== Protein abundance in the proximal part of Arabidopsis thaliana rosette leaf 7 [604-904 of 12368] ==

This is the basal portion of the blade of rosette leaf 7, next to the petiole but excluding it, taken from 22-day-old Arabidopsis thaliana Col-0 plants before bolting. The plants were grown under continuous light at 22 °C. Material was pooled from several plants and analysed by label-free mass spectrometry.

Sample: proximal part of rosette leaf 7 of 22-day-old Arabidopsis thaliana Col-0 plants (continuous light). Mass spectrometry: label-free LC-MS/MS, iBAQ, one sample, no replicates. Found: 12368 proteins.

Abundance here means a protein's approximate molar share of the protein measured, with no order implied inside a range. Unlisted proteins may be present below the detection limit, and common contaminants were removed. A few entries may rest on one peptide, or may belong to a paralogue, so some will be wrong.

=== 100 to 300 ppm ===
AAC2 (ADP,ATP carrier protein 2, mitochondrial); AAE7 (Acetate/butyrate--CoA ligase AAE7, peroxisomal); ABCI6 (ABC transporter I family member 6, chloroplastic); ACBP6 (Acyl-CoA-binding domain-containing protein 6); accD (Acetyl-coenzyme A carboxylase carboxyl transferase subunit beta, chloroplastic); ACCT2 (Acetyl-CoA acetyltransferase 2); ACLA-3 (ATP-citrate synthase alpha chain protein 3); ACO1 (Aconitate hydratase 1); ACO2 (1-aminocyclopropane-1-carboxylate oxidase 2); ACR12 (ACT domain-containing protein ACR12); ACX4 (Acyl-coenzyme A oxidase 4, peroxisomal); AHB2 (Anaerobic nitrite reductase AHB2); AIG2B (Protein AIG2 B); AIM1 (Peroxisomal fatty acid beta-oxidation multifunctional protein AIM1); AKR2A (Ankyrin repeat domain-containing protein 2A); AKR2B (Ankyrin repeat domain-containing protein 2B); ALDH2C4 (Aldehyde dehydrogenase family 2 member C4); AMC4 (Metacaspase-4); APA1 (Aspartic proteinase A1); APS4 (ATP sulfurylase 4, chloroplastic); APT3 (Adenine phosphoribosyltransferase 3); APX3 (L-ascorbate peroxidase 3); APXT (L-ascorbate peroxidase T, chloroplastic); ASN2 (Asparagine synthetase [glutamine-hydrolyzing] 2); ASPG1 (Protein ASPARTIC PROTEASE IN GUARD CELL 1); At1g01080 (RNA-binding (RRM/RBD/RNP motifs) family protein); AT1G03230; At1g04420 (Aldo/keto reducatase family protein); At1g08110 (Lactoylglutathione lyase).
At1g14345 (NAD(P)-linked oxidoreductase superfamily protein); At1g17220 (Translation initiation factor IF-2, chloroplastic); At1g21065 (Uncharacterized protein At1g21065); At1g29880 (Glycine--tRNA ligase, mitochondrial 1); At1g41830 (AT1G41830 protein); At1g70730 (Probable phosphoglucomutase, cytoplasmic 2); At1g70820 (phosphoglucomutase (alpha-D-glucose-1,6-bisphosphate-dependent)); AT1G74910; At1g75280 (Isoflavone reductase homolog P3); At1g80480 (CobW C-terminal domain-containing protein); At2g19940 (Probable N-acetyl-gamma-glutamyl-phosphate reductase, chloroplastic); At2g20360 (NADH dehydrogenase [ubiquinone] 1 alpha subcomplex subunit 9, mitochondrial); At2g21160 (Translocon-associated protein subunit alpha); At2g21250 (NAD(P)-linked oxidoreductase superfamily protein); At2g29340 (Tropinone reductase homolog At2g29340); AT2G30200; At2g30620 (Histone H1.2); At2g31390 (Probable fructokinase-1); At2g34460 (Uncharacterized protein At2g34460, chloroplastic); At2g35410 (Putative chloroplast RNA binding protein); At2g36580 (Pyruvate kinase); At2g39855 (Uncharacterized protein); At2g42690 (Phospholipase A1-IIdelta); At2g44050 (6,7-dimethyl-8-ribityllumazine synthase, chloroplastic); At2g44920 (Thylakoid lumenal 15 kDa protein 1, chloroplastic); At3g01520 (Universal stress protein A-like protein); At3g05730 (Defensin-like protein 205); At3g11780 (MD-2-related lipid recognition domain-containing protein / ML domain-containing protein); At3g11930 (UspA domain-containing protein).
At3g13930 (Dihydrolipoyllysine-residue acetyltransferase component 2 of pyruvate dehydrogenase complex, mitochondrial); At3g16530 (Lectin-like protein At3g16530); At3g23600 (Dienelactone hydrolase domain-containing protein); At3g26460 (Major latex protein-like); At3g50780 (BTB/POZ domain-containing protein At3g50780); At3g52300 (ATP synthase subunit d, mitochondrial); AT3G53990; At3g55410 (2-oxoglutarate dehydrogenase, E1 subunit-like protein); At3g61870 (Plant/protein); At3g62120 (Proline--tRNA ligase, cytoplasmic); At3g62530 (Uncharacterized protein At3g62530); At4g02580 (NADH dehydrogenase [ubiquinone] flavoprotein 2, mitochondrial); At4g10300 ((S)-ureidoglycine aminohydrolase cupin domain-containing protein); At4g13150 (Transmembrane protein); At4g18810 (NAD(P)-binding Rossmann-fold superfamily protein); At4g21105 (Cytochrome-c oxidase/ electron carrier); At4g25900 (glucose-6-phosphate 1-epimerase); At4g28440 (Uncharacterized protein At4g28440); At4g30010 (AT4g30010/F6G3_40); At4g30220 (Probable small nuclear ribonucleoprotein F); At4g31530 (NAD(P)-binding domain-containing protein); At4g34450 (Coatomer subunit gamma); At4g39970 (Haloacid dehalogenase-like hydrolase domain-containing protein At4g39970); AT5G03880; At5g05010 (Coatomer subunit delta); At5g06060 (Tropinone reductase homolog At5g06060); At5g07030 (Peptidase A1 domain-containing protein); AT5G08060; At5g08530 (NADH dehydrogenase [ubiquinone] flavoprotein 1, mitochondrial).
At5g12120 ((thale cress) hypothetical protein); At5g19140 ((thale cress) hypothetical protein); At5g19240 (Uncharacterized GPI-anchored protein At5g19240); At5g20950 (Beta-D-glucan exohydrolase-like protein); At5g42100 (Glucan endo-1,3-beta-glucosidase 10); AT5G54760; At5g55450 ((thale cress) hypothetical protein); At5g56260 (Putative 4-hydroxy-4-methyl-2-oxoglutarate aldolase 3); AT5G56350; At5g64460 (Phosphoglycerate mutase-like protein 1); At5g66530 (glucose-6-phosphate 1-epimerase); ATJ3 (Chaperone protein dnaJ 3); ATOZI1; ATSEH; ATTLL1; BAM3 (Beta-amylase 3, chloroplastic); BCAT3 (Branched-chain-amino-acid aminotransferase 3, chloroplastic); BCAT4 (Methionine aminotransferase BCAT4); BFRUCT4 (Acid beta-fructofuranosidase 4, vacuolar); BGLU44 (Beta-glucosidase 44); CAD4 (Cinnamyl alcohol dehydrogenase 4); CAP1 (Cyclase-associated protein 1); CARA (Carbamoyl phosphate synthase small chain, chloroplastic); CARB (Carbamoyl phosphate synthase arginine-specific large chain, chloroplastic); CBR2 (NADH-cytochrome b5 reductase-like protein); CBSX3 (CBS domain-containing protein CBSX3, mitochondrial); CCB1 (Protein COFACTOR ASSEMBLY OF COMPLEX C SUBUNIT B CCB1, chloroplastic); CCD1 (Carotenoid 9,10(9',10')-cleavage dioxygenase 1); CCOAOMT1 (Caffeoyl-CoA O-methyltransferase 1).
CEQORH (Chloroplast envelope quinone oxidoreductase homolog); CHLD (Magnesium-chelatase subunit ChlD, chloroplastic); CHLI1 (Magnesium-chelatase subunit ChlI-1, chloroplastic); CLPP4 (ATP-dependent Clp protease proteolytic subunit 4, chloroplastic); CPN10 (10 kDa chaperonin, mitochondrial); CPN10-2 (10 kDa chaperonin 2, chloroplastic); CRD1 (Magnesium-protoporphyrin IX monomethyl ester [oxidative] cyclase, chloroplastic); CRT1 (Calreticulin-1); CRT3 (Calreticulin-3); CSY4 (Citrate synthase 4, mitochondrial); CYN (Cyanate hydratase); CYOP (Probable cytosolic oligopeptidase A); CYP20-1 (Peptidyl-prolyl cis-trans isomerase CYP20-1); CYP37 (Peptidyl-prolyl cis-trans isomerase CYP37, chloroplastic); CYT1 (Mannose-1-phosphate guanylyltransferase 1); CYTB5-D (Cytochrome B5 isoform D); DAAT (D-amino-acid transaminase, chloroplastic); DAPF (Diaminopimelate epimerase, chloroplastic); DCD (Bifunctional D-cysteine desulfhydrase/1-aminocyclopropane-1-carboxylate deaminase, mitochondrial); DEGP2 (Protease Do-like 2, chloroplastic); DHAD (Dihydroxy-acid dehydratase, chloroplastic); DHS2 (Phospho-2-dehydro-3-deoxyheptonate aldolase 2, chloroplastic); DIT2-1 (Dicarboxylate transporter 2.1, chloroplastic); DJ1A (Protein DJ-1 homolog A); DPE2 (4-alpha-glucanotransferase DPE2); EMB1144 (Chorismate synthase, chloroplastic); EMB1467 (NADH dehydrogenase [ubiquinone] iron-sulfur protein 1, mitochondrial); ENODL19 (Early nodulin-like protein 19); EXPA1 (Expansin-A1).
FBA3 (Fructose-bisphosphate aldolase 3, chloroplastic); FBA6 (Fructose-bisphosphate aldolase 6, cytosolic); FFC (Signal recognition particle subunit SRP54, chloroplastic); FKBP13 (Peptidyl-prolyl cis-trans isomerase FKBP13, chloroplastic); FKBP16-4 (Peptidyl-prolyl cis-trans isomerase FKBP16-4, chloroplastic); FLA2 (Fasciclin-like arabinogalactan protein 2); FRO1 (NADH dehydrogenase [ubiquinone] iron-sulfur protein 4, mitochondrial); FTRA2 (Ferredoxin-thioredoxin reductase subunit A2, chloroplastic); FTSH5 (ATP-dependent zinc metalloprotease FTSH 5, chloroplastic); FTSZ2-2 (Cell division protein FtsZ homolog 2-2, chloroplastic); GAMMACA2 (Gamma carbonic anhydrase 2, mitochondrial); GAMMACAL1 (Gamma carbonic anhydrase-like 1, mitochondrial); GASA1 (Gibberellin-regulated protein 1); GDI1 (Guanosine nucleotide diphosphate dissociation inhibitor 1); GEP (Probable glutamyl endopeptidase, chloroplastic); GGH2 (Gamma-glutamyl hydrolase 2); GLN1-3 (Glutamine synthetase cytosolic isozyme 1-3); GLP4 (Germin-like protein subfamily 2 member 1); GRF1 (14-3-3-like protein GF14 chi); GRF10 (14-3-3-like protein GF14 epsilon); GRF6 (14-3-3-like protein G-BOX factor 14 lambda); GRXS12 (Monothiol glutaredoxin-S12, chloroplastic); GRXS16 (Bifunctional monothiol glutaredoxin-S16, chloroplastic); GSA1 (Glutamate-1-semialdehyde 2,1-aminomutase 1, chloroplastic); GSH2 (Glutathione synthetase, chloroplastic); GSTL3 (Glutathione S-transferase L3); GSTU13 (Glutathione S-transferase U13); HEMB1 (Delta-aminolevulinic acid dehydratase 1, chloroplastic); HEME1 (Uroporphyrinogen decarboxylase 1, chloroplastic).
HIRD11 (Dehydrin HIRD11); HISN1B (ATP phosphoribosyltransferase 2, chloroplastic); HP30-2 (Chloroplastic import inner membrane translocase subunit HP30-2); HSP70-3 (Heat shock 70 kDa protein 3); HSP70-7 (Heat shock 70 kDa protein 7, chloroplastic); HXK1 (Hexokinase-1); IGMT4 (Indole glucosinolate O-methyltransferase 4); IMPL1 (Phosphatase IMPL1, chloroplastic); ISPF (2-C-methyl-D-erythritol 2,4-cyclodiphosphate synthase, chloroplastic); KAS2 (3-oxoacyl-[acyl-carrier-protein] synthase II, chloroplastic); LAP2 (Leucine aminopeptidase 2, chloroplastic); LPA3 (Protein LPA3); LPD2 (Dihydrolipoyl dehydrogenase 2, chloroplastic); LTPG6 (Non-specific lipid transfer protein GPI-anchored 6); LYSA2 (Diaminopimelate decarboxylase 2, chloroplastic); MDAR2 (Monodehydroascorbate reductase 2); MDAR5 (Monodehydroascorbate reductase, chloroplastic/mitochondrial); MP3 (Probable steroid-binding protein 3); MPC1 (Mitochondrial pyruvate carrier 1); MS2 (5-methyltetrahydropteroyltriglutamate--homocysteine methyltransferase 2); MTHFR2 (Methylenetetrahydrofolate reductase (NADH) 2); NAD7 (NADH dehydrogenase [ubiquinone] iron-sulfur protein 2); ndhH (NAD(P)H-quinone oxidoreductase subunit H, chloroplastic); ndhI (NAD(P)H-quinone oxidoreductase subunit I, chloroplastic); ndhK (NAD(P)H-quinone oxidoreductase subunit K, chloroplastic); NDPK3 (Nucleoside diphosphate kinase III, chloroplastic/mitochondrial); NHL3 (NDR1/HIN1-like protein 3); NLP3 (Omega-amidase, chloroplastic); NTR2 (Thioredoxin reductase 2).
OEP163 (Outer envelope pore protein 16-3, chloroplastic/mitochondrial); OEP24B (Outer envelope pore protein 24B, chloroplastic); OST48 (Dolichyl-diphosphooligosaccharide--protein glycosyltransferase 48 kDa subunit); PAB (Protein IN CHLOROPLAST ATPASE BIOGENESIS, chloroplastic); PAB2 (Polyadenylate-binding protein 2); PAC1 (Proteasome subunit alpha type-4-A); PAD1 (Proteasome subunit alpha type-7-A); PAE1 (Proteasome subunit alpha type-5-A); PAE7 (Pectin acetylesterase 7); PAG1 (Proteasome subunit alpha type-3); PAP26 (Bifunctional purple acid phosphatase 26); PAP3 (Probable plastid-lipid-associated protein 3, chloroplastic); PAP8 (Probable plastid-lipid-associated protein 8, chloroplastic); PATL2 (Patellin-2); PBA1 (Proteasome subunit beta type-6); PBE1 (Proteasome subunit beta type-5-A); PBF1 (Proteasome subunit beta type-1); PCS1 (Glutathione gamma-glutamylcysteinyltransferase 1); PDH-E1 ALPHA (Pyruvate dehydrogenase E1 component subunit alpha-3, chloroplastic); PDH-E1 BETA (Pyruvate dehydrogenase E1 component subunit beta-2, chloroplastic); PDIL2-1 (Protein disulfide-isomerase like 2-1); PER34 (Peroxidase 34); PEX11E (Peroxisomal membrane protein 11E); PGD3 (6-phosphogluconate dehydrogenase, decarboxylating 3, chloroplastic); PGIP2 (Polygalacturonase inhibitor 2); PGM1 (2,3-bisphosphoglycerate-independent phosphoglycerate mutase 1); PHS1 (Alpha-glucan phosphorylase 1); PIFI (Protein POST-ILLUMINATION CHLOROPHYLL FLUORESCENCE INCREASE, chloroplastic); PIP1-5 (Probable aquaporin PIP1-5).
PIP2-6 (Probable aquaporin PIP2-6); PNSB1 (Photosynthetic NDH subunit of subcomplex B 1, chloroplastic); PNSB2 (Photosynthetic NDH subunit of subcomplex B 2, chloroplastic); PNSL1 (Photosynthetic NDH subunit of lumenal location 1, chloroplastic); PNSL4 (Photosynthetic NDH subunit of lumenal location 4, chloroplastic); PPA2 (Soluble inorganic pyrophosphatase 2); PPD1 (PsbP domain-containing protein 1, chloroplastic); PPT1 (Phosphoenolpyruvate/phosphate translocator 1, chloroplastic); PUMP1 (Mitochondrial uncoupling protein 1); PURA (Adenylosuccinate synthetase, chloroplastic); PURA1 (Transcription factor Pur-alpha 1); QCR9 (Cytochrome b-c1 complex subunit 9, mitochondrial); RABH1B (Ras-related protein RABH1b); RAD52-2 (DNA repair RAD52-like protein 2, chloroplastic); RBP45B (Polyadenylate-binding protein RBP45B); RCCR (Red chlorophyll catabolite reductase, chloroplastic); RER4 (Protein RETICULATA-RELATED 4, chloroplastic); RGP2 (UDP-arabinopyranose mutase 2); RIC7; RP1 (Pyruvate, phosphate dikinase regulatory protein 1, chloroplastic); RPL10AA (Large ribosomal subunit protein uL1z); RPL13 (Large ribosomal subunit protein uL13c); RPL13AB (Large ribosomal subunit protein uL13y); RPL28C (Large ribosomal subunit protein eL28y); RPL34B (Large ribosomal subunit protein eL34y); RPL38A (Large ribosomal subunit protein eL38z/eL38y); RPL6A (Large ribosomal subunit protein eL6z); RPS10C (Small ribosomal subunit protein eS10x); RPS13 (Small ribosomal subunit protein uS13c).
RPS15A (Small ribosomal subunit protein uS19u); rps18 (Small ribosomal subunit protein bS18c); RPS24A (Small ribosomal subunit protein eS24z); RPS2B (Small ribosomal subunit protein uS5y/uS5u/uS5v); RPS3AA (Small ribosomal subunit protein eS1z); RPS6 (Small ribosomal subunit protein bS6c); rps7-A (Small ribosomal subunit protein uS7cz/uS7cy); rps8 (Small ribosomal subunit protein uS8c); RPT1A (26S proteasome regulatory subunit 7 homolog A); RPT4A (26S proteasome regulatory subunit 10B homolog A); RPT6A (26S proteasome regulatory subunit 8 homolog A); SAL1 (3'(2'),5'-bisphosphate nucleotidase 1); SAR1A (Small COPII coat GTPase SAR1A); SBT1.7 (Subtilisin-like protease SBT1.7); SBT1.8 (Subtilisin-like protease SBT1.8); SKU5 (Monocopper oxidase-like protein SKU5); SOT18 (Cytosolic sulfotransferase 18); SPDSYN1 (Spermidine synthase 1); SPP2 (Probable sucrose-phosphatase 2); SSU3 (3-isopropylmalate dehydratase small subunit 3); SUR1 (S-alkyl-thiohydroximate lyase SUR1); SVR3 (Putative elongation factor TypA-like SVR3, chloroplastic); TIC22 (Protein TIC 22, chloroplastic); TIF3F1 (Eukaryotic translation initiation factor 3 subunit F); TIF3I1 (Eukaryotic translation initiation factor 3 subunit I); TIR (Toll/interleukin-1 receptor-like protein); TOC33 (Translocase of chloroplast 33, chloroplastic); TOC75-3 (Protein TOC75-3, chloroplastic); TPP2 (Tripeptidyl-peptidase 2).
TS1 (Threonine synthase 1, chloroplastic); TSB2 (Tryptophan synthase beta chain 2, chloroplastic); TUBB5 (Tubulin beta-5 chain); UCRQ-2 (Cytochrome b-c1 complex subunit 8-2, mitochondrial); UGT74B1 (UDP-glycosyltransferase 74B1); UGT88A1 (UDP-glycosyltransferase 88A1); UPP (Uracil phosphoribosyltransferase, chloroplastic); VHA-a3 (V-type proton ATPase subunit a3); VHA-D (V-type proton ATPase subunit D); WIN1 (Acetylornithine aminotransferase, chloroplastic/mitochondrial); ZEP (Zeaxanthin epoxidase, chloroplastic).